TG 16:1_32:3

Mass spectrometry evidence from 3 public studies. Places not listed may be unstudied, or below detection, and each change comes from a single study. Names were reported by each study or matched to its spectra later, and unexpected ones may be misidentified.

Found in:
  breast cancer cell lines (Homo sapiens): 1 study
  EO771 cells (Mus musculus): 1 study
  blubber (Tursiops truncatus): 1 study

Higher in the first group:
  palmitoleic acid (5 µM, 2 days) vs DMSO, in mouse EO771 breast cancer cells: 51-fold (n=3)